**Metabolites in intestinal contents of Yellow River carp (Cyprinus carpio) on a basal diet, negative ion mode**

Intestinal contents were collected from Yellow River carp kept on a standard basal diet, without receiving gut microbiota from other fish. They served as controls in a study testing whether gut microbes from faba bean-fed carp can improve muscle texture. Polar and lipid metabolites were extracted in cold methanol and profiled by untargeted liquid chromatography–mass spectrometry in negative ion mode.

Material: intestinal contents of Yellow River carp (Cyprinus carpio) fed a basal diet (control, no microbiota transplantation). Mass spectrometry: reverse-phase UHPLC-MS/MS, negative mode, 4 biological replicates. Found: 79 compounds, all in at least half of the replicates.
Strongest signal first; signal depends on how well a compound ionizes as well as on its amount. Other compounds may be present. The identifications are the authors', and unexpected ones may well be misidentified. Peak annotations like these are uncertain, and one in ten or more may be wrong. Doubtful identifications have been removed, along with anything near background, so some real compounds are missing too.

- Taurine
- IMP
- Arachidonic acid
- Ascorbic acid
- Malic acid
- UMP
- Docosahexaenoic acid
- GMP
- Citric acid
- Succinic acid
- LPC 18:2
- Uric acid
- Glutathione disulfide
- Glycerol 3-phosphate
- Soyasaponin I
- LPC 20:4
- LPE 20:4
- Fructose 6-phosphate
- FA 22:5
- LPC 16:0
- Palmitic acid
- LPC 18:1
- LPE 22:6
- Phenylalanine
- LPC 20:3
- LPE 18:2
- 13-HODE
- Uridine
- Serine
- Tyrosine
- N-Acetylaspartic acid
- Palmitoleic acid
- CMP
- LPC 18:3
- LPC 22:5
- LPC 16:1
- FA 20:2
- LPE 16:0
- LPC 20:5
- LPE 22:5
- Arginine
- Inositol
- LPE 20:5
- Stearic acid
- FA 20:1
- Xanthosine
- 3-Hydroxy-3-methylglutaric acid
- 6-Phosphogluconic acid
- Thymidine
- LPA 18:2
- N-Acetylalanine
- Azelaic acid
- LPA 22:6
- cis-Aconitic acid
- Anserine
- Stachyose
- 2-Aminoadipic acid
- Citramalic acid
- LPC 18:0
- Citrulline
- N-Acetylglutamic acid
- 2'-Deoxyinosine
- Glu-Glu
- Asp-Phe
- 2-Phosphoglyceric acid
- Glu-Thr
- Pseudouridine
- Myristic acid
- Phe-Pro
- LPA 18:0
- 1-Methyladenosine
- 5-Hydroxyindoleacetic acid
- Cys-Gly
- Deoxyguanosine
- Verbascose
- Indolelactic acid
- Ala-Gln
- Lauric acid
- Cholic acid

Taurine ranks highest. Lysophosphatidylcholines and lysophosphatidylethanolamines appear throughout the list, along with long-chain polyunsaturated fatty acids such as arachidonic and docosahexaenoic acid. Soyasaponin I, stachyose and verbascose are typical of legume and soy ingredients and most likely come from the plant components of the feed.